== Positive-mode leaf metabolites of maize B73 seedlings after 96 h of PEG-6000 osmotic stress versus before treatment ==

Maize B73 seedlings were grown with PEG-6000 in the root medium, which lowers water potential and imitates drought. Leaves taken after 96 h of stress were compared with leaves taken before treatment, using widely targeted LC-MS/MS in positive ion mode.

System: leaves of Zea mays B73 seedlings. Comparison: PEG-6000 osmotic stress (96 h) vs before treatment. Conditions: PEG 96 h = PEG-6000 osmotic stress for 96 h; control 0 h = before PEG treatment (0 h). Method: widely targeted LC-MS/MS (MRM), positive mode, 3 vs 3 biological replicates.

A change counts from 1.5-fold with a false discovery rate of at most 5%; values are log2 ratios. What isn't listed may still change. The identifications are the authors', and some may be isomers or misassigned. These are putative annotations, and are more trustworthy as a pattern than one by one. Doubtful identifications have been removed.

Of 123 compounds tested, 18 were higher and 15 lower in “PEG 96 h” than in “control 0 h”.

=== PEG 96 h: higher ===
N-Feruloyltyramine (tentative); +4.8
Diferuloylputrescine; +3.4
Tryptophan; +3.1
Proline (tentative); +2.3
Maltotriose; +2.0
Phenylalanine; +1.5
3-O-Feruloylquinic acid (tentative); +1.5
LPE 18:0; +1.3
S-Adenosylmethionine; +1.3
LPE 18:3; +1.3
Tyrosine (tentative); +1.2
Glycerophosphocholine; +1.1
LPE 16:0; +1.1
Betaine; +1.1
Isoleucine (tentative) or Leucine (tentative); +1.0
Val-Val; +0.8
GABA; +0.7
LPC 18:3; +0.6

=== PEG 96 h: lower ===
Pyridoxine; -1.8
Pro-Phe; -1.7
LPC 18:1; -1.7
Cinnamic acid; -1.5
DIBOA; -1.2
AMP; -1.0
Tricin 4'-O-(guaiacylglycerol) ether; -0.9
cis-Zeatin riboside; -0.9
Pantothenic acid; -0.9
Nicotinamide; -0.7
LPC 18:2; -0.7
Tyr-Val; -0.7
Trigonelline; -0.6
MG 18:1; -0.6
Tricin; -0.6

Hydroxycinnamic acid amides rose strongly, with N-feruloyltyramine up about 28-fold and diferuloylputrescine about 11-fold. The osmolytes proline and betaine also increased, as did tryptophan and phenylalanine. Because the reference plants were sampled at the start, four days of seedling development are part of the difference.